Metabolites annotated in feces of weanling crossbred piglets (negative-mode LC-MS)

Fresh feces were collected from crossbred (Duroc x Landrace x Yorkshire) male piglets in the week after weaning at 21 days, a period of stress when post-weaning diarrhea is common. The samples come from both healthy piglets and piglets with diarrhea. Metabolites were extracted with aqueous methanol, separated by reversed-phase liquid chromatography, detected in negative ion mode and annotated by accurate mass and fragment spectra. Feces hold products of the host, the diet and the gut microbial community.

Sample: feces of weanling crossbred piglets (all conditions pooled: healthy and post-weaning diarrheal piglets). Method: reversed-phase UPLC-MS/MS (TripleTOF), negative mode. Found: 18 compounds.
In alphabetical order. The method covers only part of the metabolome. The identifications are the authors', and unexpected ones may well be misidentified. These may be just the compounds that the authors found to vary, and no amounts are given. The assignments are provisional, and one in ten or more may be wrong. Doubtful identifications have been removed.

  3-Hydroxybutyric acid
  3-Hydroxyphenyllactic acid
  4-Hydroxycinnamic acid
  Adenine
  Caffeic acid
  Enterolactone
  Galacturonic acid
  Glutamic acid
  Gly-Val
  Histidine
  Inosine
  LPE 18:3
  N-Acetylmuramic acid
  Ornithine
  Propionic acid
  Serine
  Succinic acid
  UMP

Many of the names are products of gut bacteria, such as succinic and propionic acid from carbohydrate fermentation, N-acetylmuramic acid from bacterial cell walls, enterolactone from plant lignans and 3-hydroxyphenyllactic acid from aromatic amino acid metabolism. Plant-derived phenolics such as caffeic and 4-hydroxycinnamic acid, and galacturonic acid from pectin, most likely come from the feed. Healthy and diarrheal animals are combined here.